**Lipids of human primary triple-negative breast cancer patient-derived xenograft tumours from mice (negative-mode LC-MS)**

A human primary triple-negative breast cancer, an invasive ductal carcinoma, was grown as a patient-derived xenograft in immunodeficient NSG mice, then excised and flash-frozen. Lipids were extracted with methyl tert-butyl ether and measured by reversed-phase LC-MS in negative ion mode. This frozen tissue is the reference for the ex vivo chick membrane and tissue slice models.

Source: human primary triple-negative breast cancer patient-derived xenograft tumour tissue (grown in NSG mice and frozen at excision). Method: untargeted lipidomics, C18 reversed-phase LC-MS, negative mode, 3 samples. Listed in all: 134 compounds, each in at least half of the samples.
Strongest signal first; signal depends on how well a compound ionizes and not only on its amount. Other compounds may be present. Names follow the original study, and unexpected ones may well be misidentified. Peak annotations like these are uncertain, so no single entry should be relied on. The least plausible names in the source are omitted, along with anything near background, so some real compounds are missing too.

- PC 16:0_18:1
- PC 16:0_20:4
- PC 18:0_20:4
- PC 16:0_18:2
- PC 18:1_18:1
- PC 18:0_18:2
- PC 18:0_18:1
- PC 16:0_20:3
- PC 16:0_16:0
- PI 18:0_20:4
- PC 14:0_18:1
- PC 16:0_16:1
- Cer 18:1;O2/16:0
- Cer 18:1;O2/24:0
- PE 18:1_20:4
- PE 18:0_22:6
- PE O-16:1_20:4
- PC 18:0_20:3
- PE 18:0_20:4
- PC O-16:1_20:4
- PC 18:1_18:2
- PE 18:1_18:2
- PE O-18:1_20:4
- PE 16:0_22:4
- PC 18:0_22:6
- PE 18:0_18:2
- PC O-16:1_18:1
- PC 16:0_22:4
- PE O-16:1_22:6
- PC 14:0_16:0
- PG 18:0_18:1
- PE 16:0_22:6
- PC 18:2_18:2
- Cer 18:1;O2/22:0
- PE 16:0_18:2
- PG 16:0_18:1
- PC O-16:1_18:2
- PI 16:0_20:4
- PE 18:0_18:1
- PC 16:0_18:0
- PE 16:0_20:4
- HexCer 18:1;O2/16:0
- PE O-16:1_18:2
- Cer 18:1;O2/24:1
- PE O-16:1_22:4
- PC 17:0_18:1
- PC 16:1_18:2
- PC 18:0_22:4
- PC 16:1_16:1
- PC O-16:0_20:4
- PE O-18:1_22:6
- PC 16:0_17:1
- PC 18:1_20:3
- LPC 18:0
- LPC 16:0
- PC O-18:1_16:0
- PE O-16:1_20:3
- PC O-18:0_20:4
- PE 18:1_22:4
- PE O-18:1_22:5
- PE 18:0_20:3
- PC 18:1_20:1
- PE 18:0_22:5
- Cer 18:1;O2/23:0
- PE 16:1_18:2
- PC 16:0_17:0
- PE 16:0_18:1
- PI 16:0_20:3
- Cer 18:1;O2/18:0
- PC 17:0_20:4
- PE O-16:1_18:1
- PC 17:0_18:2
- PC O-18:1_20:4
- PE O-18:1_22:4
- Cer 18:1;O2/20:0
- PE 18:0_22:4
- PC O-16:1_16:0
- CL 18:1_18:2_18:2_18:2
- CL 18:1_18:1_18:2_18:2
- PC O-18:1_18:1
- PI 18:0_22:6
- PC 15:0_16:0
- PE O-18:1_18:2
- Hex2Cer 34:1;O2
- PC O-16:0_16:0
- PG 18:1_18:1
- PE O-18:1_18:1
- PE O-18:1_20:3
- PG 18:1_22:6
- PC 15:0_18:0
- PI 18:1_20:4
- PI 16:0_22:6
- PC O-16:0_22:6
- PC O-18:1_20:3
- PC O-16:0_18:2
- PG 18:1_18:2
- CL 18:2_18:2_18:2_18:2
- PE 18:1_22:6
- PI 18:0_18:2
- PI 16:0_18:1
- PC O-16:0_20:3
- HexCer 18:1;O2/24:0
- PI 16:0_18:2
- PI 18:0_22:4
- PC 18:1_22:4
- PG 16:0_16:0
- PC 14:0_16:1
- LPC 18:1
- PC O-16:0_22:4
- LPE 20:4
- PC O-18:0_18:1
- CL 18:1_18:1_18:1_18:2
- PG 16:0_18:2
- PG 18:1_20:4
- PC O-18:1_18:2
- PC 14:0_14:0
- PC 18:0_18:0
- LPC 18:2
- LacCer 18:1;O2/24:1
- LPC 20:4
- LPE 18:0
- PI 18:0_18:1
- PE 18:0_20:2
- PE O-18:0_20:4
- LacCer 18:1;O2/22:0
- PC 16:1_22:6
- PE 16:1_20:4
- HexCer 18:1;O2/24:1
- PE O-18:0_22:4
- Cer 18:0;O2/16:0
- PG 16:1_18:1
- LPC O-18:1
- PE O-18:1_16:0
- LPC 20:3

Phosphatidylcholines lead, with PC 16:0_18:1 first, and arachidonate (20:4) is common among the top PC, PI and PE species. Plasmalogen-type ether PEs such as PE O-16:1_20:4 also rank fairly high. Mouse stromal cells contribute to the lipids alongside the human tumour cells.